**Serum small molecules of chow-fed ApoE-knockout mice, positive-mode LC-MS**

Blood serum from apolipoprotein E-deficient mice fed standard chow for 18 weeks was analysed by untargeted reverse-phase LC-MS in positive ion mode. ApoE-knockout mice develop hypercholesterolaemia and atherosclerotic plaques, and these chow-fed animals served as the reference group in a study of high-fat diet and phenylalanine supplementation.

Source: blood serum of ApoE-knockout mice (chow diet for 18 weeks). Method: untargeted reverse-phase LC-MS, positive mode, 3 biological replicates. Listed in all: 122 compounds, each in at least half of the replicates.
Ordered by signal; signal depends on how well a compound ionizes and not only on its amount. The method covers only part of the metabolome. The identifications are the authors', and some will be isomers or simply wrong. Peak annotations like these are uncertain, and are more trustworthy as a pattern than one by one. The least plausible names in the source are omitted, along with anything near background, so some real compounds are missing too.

1. LPC 18:2
2. Choline
3. Betaine
4. LPC 22:6
5. Tryptophan
6. LPC 16:1
7. Hypoxanthine
8. Tyrosine
9. LPC 18:3
10. Proline
11. Nicotinamide
12. Taurine
13. LPC 14:0
14. Methionine
15. PC 16:0_18:1
16. LPC 20:3
17. CAR 14:1
18. CAR 2:0
19. Carnitine
20. Arginine
21. PC 18:0_18:2
22. CAR 16:1
23. LPC 20:5
24. S1P
25. CAR 4:0
26. Pyroglutamic acid
27. Acetoacetic acid
28. Serotonin
29. LPE 18:2
30. PC 16:0_18:2
31. CAR 18:0
32. Alanine
33. Stachydrine
34. LPC 22:5
35. LPE 16:0
36. Taurocholic acid
37. Uric acid
38. Isocitric acid
39. Glu-Ile
40. CAR 3:0
41. CAR 12:0
42. Glutamic acid
43. CAR 14:2
44. CAR 18:1
45. Pantothenic acid
46. Thymidine
47. LPC 20:4
48. CAR 4:0;OH
49. PC 14:0_16:0
50. SM 18:1;O2/16:0
51. Cytidine
52. Threonine
53. Histidine
54. Cholic acid
55. CAR 5:0
56. Lysine
57. 1-Methylhistidine
58. Glucuronic acid
59. Phenylalanine
60. LPC O-16:0
61. CAR 6:0
62. Uridine
63. 2-Aminobutyric acid
64. Allantoin
65. Taurochenodeoxycholic acid
66. Methionine sulfoxide
67. Xanthine
68. Kynurenine
69. Glu-Val
70. CAR 10:0
71. CAR 12:1
72. N-Acetyltryptophan
73. Citrulline
74. Glycerophosphocholine
75. Dimethylglycine
76. Trigonelline
77. MG 16:0
78. Glycine
79. Uracil
80. Glu-Tyr
81. Ornithine
82. CAR 8:0
83. PE 18:1_18:1
84. 5'-Methylthioadenosine
85. Indole-3-carboxaldehyde
86. 3-Hydroxy-3-methylglutaric acid
87. LPC P-16:0
88. LPC 18:1
89. Phenylacetylglycine
90. PC O-16:0/20:4
91. PE P-18:0/20:4
92. Inosine
93. PC 18:0_22:6
94. Trimethylamine N-oxide
95. PC 16:0_16:0
96. CAR 10:1
97. Biliverdin
98. Methylguanidine
99. Leu-Gly
100. DG 18:0_18:2
101. MG 18:0
102. Creatinine
103. N-Acetylmethionine
104. Pro-Hyp
105. N-Acetyltyrosine
106. Isovalerylglycine
107. N-Acetylphenylalanine
108. DG 16:0_18:1
109. N-Acetylleucine
110. PE 16:0_18:1
111. 5-Hydroxyindoleacetic acid
112. Malic acid
113. Hippuric acid
114. Hexanoylglycine
115. Indole-3-carboxylic acid
116. Leu-Val
117. Met-Glu
118. N-Lactoyl-phenylalanine
119. N-Acetylputrescine
120. Sphinganine
121. N2,N2-Dimethylguanosine
122. AMP

Lysophosphatidylcholines, led by LPC 18:2, top the list together with choline and betaine, in line with active phosphatidylcholine turnover in blood. A long series of acylcarnitines, from acetylcarnitine to long-chain species, is detected. So are the plant-derived betaine stachydrine, most likely from the chow, and trigonelline, which can come from the diet or from niacin metabolism.